Title: Methyl myristate

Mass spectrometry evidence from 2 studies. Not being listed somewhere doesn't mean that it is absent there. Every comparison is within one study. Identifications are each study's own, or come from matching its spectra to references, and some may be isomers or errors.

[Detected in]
  sebum (Homo sapiens); 1 study

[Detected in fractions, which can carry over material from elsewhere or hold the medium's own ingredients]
  adipocytes, culture medium (Mus musculus); 1 study

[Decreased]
  culture medium of mouse 3T3-derived cancer-associated adipocytes previously co-cultured with EO771 breast cancer cells | Zeb1 overexpression vs control, in adipocytes after co-culture with breast cancer cells | 2.3x (n=6)
  culture medium of mouse 3T3-derived adipocytes previously co-cultured with EO771 breast cancer cells | Zeb1 overexpression vs control | 2.3x (n=3)
  culture medium of mouse 3T3-derived adipocytes previously co-cultured with EO771 breast cancer cells | Zeb1 overexpression vs control, both with A939572 | 2.3x (n=3)